## TG 50:4

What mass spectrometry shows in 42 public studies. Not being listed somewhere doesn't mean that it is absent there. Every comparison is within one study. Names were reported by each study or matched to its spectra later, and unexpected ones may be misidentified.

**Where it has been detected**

- blood plasma (Homo sapiens)  9 studies
- blood serum (Homo sapiens)  5 studies
- liver (Mus musculus)  2 studies
- whole body (Anopheles coluzzii with Plasmodium falciparum)  1 study
- seedling (Arabidopsis thaliana)  1 study
- adult (Caenorhabditis elegans)  1 study
- cultured cells (Chaetoceros tenuissimus)  1 study
- blood plasma (Gadus morhua)  1 study
- blood (Homo sapiens)  1 study
- Huh7 cells (Homo sapiens)  1 study
- HEK293T cells (Homo sapiens)  1 study
- skeletal muscle (Homo sapiens)  1 study
- heart left ventricle (Homo sapiens)  1 study
- breast cancer cell lines (Homo sapiens)  1 study
- urine (Homo sapiens)  1 study
- breast milk (Homo sapiens)  1 study
- SH-SY5Y cells (Homo sapiens)  1 study
- esophageal squamous cell carcinoma cells (Homo sapiens)  1 study
- OVCAR-8 cells (Homo sapiens)  1 study
- monocyte-derived macrophages (Homo sapiens with Mycobacterium tuberculosis)  1 study
- gastrocnemius muscle (Mus musculus)  1 study
- C2C12 cells (Mus musculus)  1 study
- heart (Mus musculus)  1 study
- blood plasma (Mus musculus)  1 study
- brown adipose tissue (Mus musculus)  1 study
- alveolar macrophages (Mus musculus)  1 study
- left ventricle (Papio anubis)  1 study
- leaf (Solanum lycopersicum)  1 study
- fruit pericarp (Solanum lycopersicum)  1 study
- berry (Vitis vinifera)  1 study
- leaf (Zea mays)  1 study
- ocean water column (microbial community)  1 study

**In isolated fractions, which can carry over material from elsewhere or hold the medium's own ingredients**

- liver, microsomes (Gadus morhua)  1 study
- blood plasma, very-low-density lipoproteins (Homo sapiens)  1 study

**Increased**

- high-fat diet vs chow, ob/ob, in blood plasma of male C57BL/6J background mice: 3.2× (n=7)
- 200 mM NaCl (24 h) vs no NaCl, wild type, in whole 11-day-old Arabidopsis thaliana seedlings grown on agar plates: 2.4× (n=5)
- ahp2,3,5 triple mutant vs wild type, without NaCl, in whole 11-day-old Arabidopsis thaliana seedlings grown on agar plates: 4× (n=5)
- ahp2,3,5 triple mutant vs wild type, both 200 mM NaCl for 24 h, in whole 11-day-old Arabidopsis thaliana seedlings grown on agar plates: 2.2× (n=5)

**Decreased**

- A769662 (8 h) vs DMSO, in SV40 large T-immortalized mouse embryonic fibroblasts: 2.6× (n=3)
- A769662 plus erastin vs erastin alone (8 h), in SV40 large T-immortalized mouse embryonic fibroblasts: 1.9× (n=3)
- MMD re-expression vs empty vector, both in MMD knockout, in human OVCAR-8 ovarian carcinoma cells: 2× (n=3)
- MMD overexpression vs empty vector, both with non-targeting sgRNA, in human OVCAR-8 ovarian carcinoma cells: 1.5× (n=3)